## Serum lipids in positive ion mode across COVID-19 severity, from asymptomatic to fatal

Serum from adults with COVID-19 and no major comorbidities was grouped as asymptomatic, mild, severe, critical (mechanical ventilation, shock or organ failure requiring intensive care) and critical patients who later died. Lipids were profiled by untargeted reversed-phase LC-MS in positive ion mode.

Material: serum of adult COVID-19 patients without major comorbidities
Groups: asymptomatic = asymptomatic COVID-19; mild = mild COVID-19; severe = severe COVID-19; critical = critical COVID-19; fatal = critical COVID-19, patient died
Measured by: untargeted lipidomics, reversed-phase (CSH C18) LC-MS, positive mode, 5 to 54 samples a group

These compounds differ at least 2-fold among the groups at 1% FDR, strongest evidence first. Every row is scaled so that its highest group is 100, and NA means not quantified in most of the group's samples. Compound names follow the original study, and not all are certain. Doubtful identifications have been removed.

Compound,asymptomatic,mild,severe,critical,fatal
PE P-18:0/20:4,64,92,100,46,25
TG 14:0_14:0_16:0,100,18,30,9,6
TG 14:0_16:0_16:0,100,35,57,11,16
LPC 18:0,100,92,89,70,38
PE P-16:0/20:4,77,92,100,58,29
LPC O-16:0,90,100,86,79,41
LPC P-16:0,90,100,95,82,37
Cer 18:1;O2/16:0,37,41,38,54,100
Cer 18:1;O2/18:0,30,47,41,55,100
PE 16:0_20:4,35,32,38,72,100
PE 18:1_20:4,34,35,37,65,100
LPC 17:0,86,99,100,60,43
LPC P-18:0,76,94,95,100,39
PC 15:0_16:0,39,40,43,67,100
PE P-18:1_20:4,85,92,100,74,37
LPC O-18:0,83,100,83,59,46
PE P-16:0_18:2,87,98,100,55,34
PE 16:0_22:6,35,37,37,72,100
LPC 14:0,80,85,100,46,40
TG 18:0_18:0_18:1,100,40,39,26,30
TG 16:0_16:0_16:1,100,59,81,20,38
PE P-18:0_20:3,91,96,100,63,43
PE 18:0_20:4,43,48,53,70,100
LPC 18:2,99,100,95,75,45
TG 14:0_16:0_18:3,100,58,49,26,29
TG 14:0_16:0_18:2,100,61,78,24,34
Cer 18:1;O2/20:0,46,65,60,64,100
PE P-16:0_18:1,46,57,66,66,100
Cer 18:1;O2/24:1,36,57,58,65,100
PE P-18:0/18:2,81,95,100,60,45
LPC 20:4,78,95,100,69,45
LPI 20:4,40,62,59,80,100
PC 15:0_18:1,45,54,55,45,100
LPI 18:2,40,60,51,66,100
TG 16:0_18:0_18:1,100,61,64,34,50
CE 18:0,100,73,72,33,32
PE P-16:0/22:5,78,96,100,80,46
LPC 18:3,83,82,100,71,46
TG 16:0_18:0_18:0,100,59,50,34,55
LPE 22:6,37,53,55,100,53
TG 18:1_18:1_18:2,70,65,49,62,100
Cer 18:0;O2/24:1,41,65,51,90,100
PC 16:0_16:1,44,54,72,47,100
Coenzyme Q10,44,65,54,100,66
DG 18:2_18:2,67,64,46,53,100
LPI 18:0,42,57,60,100,94
TG 16:0_16:0_18:0,100,72,81,47,86
CE 18:1,77,49,61,62,100
GlcCer 18:1;O2/24:1,50,61,57,100,68

Lysophosphatidylcholines and most plasmalogen PE species are lowest in patients who died, whereas ceramides and diacyl PE species peak in that group. Triglycerides with shorter saturated chains, such as TG 14:0_14:0_16:0, are highest in asymptomatic people. Those triglycerides can reflect diet and fasting state, which likely differed between people living outside hospital and those in intensive care.